**Metabolites identified in human dried blood spots by reversed-phase LC-MS, negative ion mode**

Dried blood spots are drops of capillary or venous whole blood dried onto filter paper, long used for newborn screening and now being explored for wider clinical metabolomics. Spots from healthy donors were punched and extracted under several tested conditions (extraction solvent, punch number, injection volume), then analysed by untargeted reversed-phase liquid chromatography with high-resolution mass spectrometry in negative ion mode. Compounds were named by matching fragmentation spectra and retention times against an in-house library of authentic standards.

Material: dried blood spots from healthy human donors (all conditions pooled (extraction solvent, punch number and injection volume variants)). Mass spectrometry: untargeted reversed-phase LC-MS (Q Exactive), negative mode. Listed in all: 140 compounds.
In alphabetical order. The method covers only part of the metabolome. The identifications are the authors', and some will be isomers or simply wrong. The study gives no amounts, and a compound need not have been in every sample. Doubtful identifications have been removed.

1-Methyladenosine
2-Aminoadipic acid
2-Aminobutyric acid
2-Hydroxy-3-methylpentanoic acid
2-Hydroxybutyric acid
2-Hydroxyisobutyric acid
2-Hydroxyisocaproic acid
2-Methylbutyrylglycine
2-Oxobutanoic acid
2-Oxoglutaric acid
3-Hydroxyisobutyric acid
3-Hydroxyoctanoic acid
3-Methyl-2-oxobutanoic acid
3-Methyl-2-oxovaleric acid
3-Ureidopropionic acid
4-Acetamidobutanoic acid
4-Guanidinobutanoic acid
4-Hydroxyphenylacetic acid
4-Hydroxyphenyllactic acid
4-Hydroxyproline
4-Pyridoxic acid
5'-Methylthioadenosine
5-Hydroxyindoleacetic acid
Acetoacetic acid
Acetylglycine
Aconitic acid
Adenine
Alanine
Allantoin
AMP
Arginine
Asparagine
Aspartic acid
Azelaic acid
Caprylic acid
CAR 12:0
Chenodeoxycholic acid
Cholic acid
Citric acid
Citrulline
Cortisol
Cortisone
Creatine
Creatinine
Cysteine
Cystine
Cytidine
Deoxycholic acid
Erythritol
Ethylmalonic acid
FA 13:0
FA 14:1
Fumaric acid
Gluconic acid
Glucose
Glucose 6-phosphate
Glucuronic acid
Glutamic acid
Glutamine
Glutaric acid
Glyceric acid
Glycerol 2-phosphate
Glycine
Glycochenodeoxycholic acid
Glycocholic acid
Glycodeoxycholic acid
Glycolic acid
Glycoursodeoxycholic acid
Guanidoacetic acid
Guanine
Guanosine
Hippuric acid
Histidine
Homocysteine
Homovanillic acid
Hypotaurine
Hypoxanthine
Imidazoleacetic acid
IMP
Indole-3-acetic acid
Indole-3-propionic acid
Indolelactic acid
Indoxyl sulfate
Inosine
Isocitric acid
Ketoleucine
Kynurenic acid
Kynurenine
Lactic acid
Leucine
Lysine
Malic acid
Malonic acid
Methionine
Methylmalonic acid
N-Acetylalanine
N-Acetylaspartic acid
N-Acetyllysine
N-Acetylmethionine
N-Acetylneuraminic acid
N-Acetylserine
N-Acetyltryptophan
N-Acetyltyrosine
NAD+
Nicotinic acid
Ornithine
Orotic acid
Pantothenic acid
Phenylalanine
Phenyllactic acid
Phosphoethanolamine
Pipecolic acid
Proline
Pyridoxal 5'-phosphate
Pyroglutamic acid
Riboflavin
S-Adenosylhomocysteine
Serine
Suberic acid
Succinic acid
Taurine
Taurochenodeoxycholic acid
Taurocholic acid
Taurodeoxycholic acid
Theophylline
Threonine
Thymidine
Trigonelline
Tryptophan
Tyrosine
UDP-glucose
UMP
Uracil
Uric acid
Uridine
Urocanic acid
Valine
Xanthine
Xanthosine
Xanthurenic acid

Because the spot holds whole blood rather than serum, the list includes intracellular metabolites typical of red cells, such as NAD+, UDP-glucose, glucose 6-phosphate and IMP. Alongside amino acids and organic acids there are conjugated and unconjugated bile acids, gut microbial products such as indoxyl sulfate, hippuric acid and indole-3-propionic acid, and the caffeine metabolite theophylline, which reflect diet and the microbiome of the donors.